Small molecules identified in ileal contents of suckling piglets (Sus scrofa)

Contents of the ileum were collected at weaning age (day 21) from suckling piglets that fed only on sow milk. Some piglets had been given oral Lactobacillus reuteri, a lactic acid bacterium used as a probiotic, for the first 3 or 7 days of life, and others received saline; all of them are pooled here. Metabolites were detected by untargeted reverse-phase LC-MS in positive and negative ion modes and annotated against spectral libraries, so identifications are putative and no amounts are given.

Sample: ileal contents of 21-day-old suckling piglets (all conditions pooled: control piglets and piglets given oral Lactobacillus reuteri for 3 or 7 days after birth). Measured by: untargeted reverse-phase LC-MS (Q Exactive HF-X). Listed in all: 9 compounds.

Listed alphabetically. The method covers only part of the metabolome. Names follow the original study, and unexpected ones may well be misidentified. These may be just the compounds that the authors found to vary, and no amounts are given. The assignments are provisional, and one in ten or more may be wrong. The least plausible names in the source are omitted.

- 4-Hydroxyphenylacetylglycine
- Aconitic acid
- Anthranilic acid
- Benzoic acid
- Carnitine precursor gamma-butyrobetaine
- GABA
- Lauric acid
- Leu-Met
- Tyr-Leu

The names mix host, dietary and microbial chemistry: short peptides such as Leu-Met and Tyr-Leu from protein digestion, the medium-chain fatty acid lauric acid, and aromatic compounds such as benzoic acid, anthranilic acid and 4-hydroxyphenylacetylglycine that are often linked to microbial breakdown of amino acids. Because these are untargeted annotations, individual names should be treated as provisional.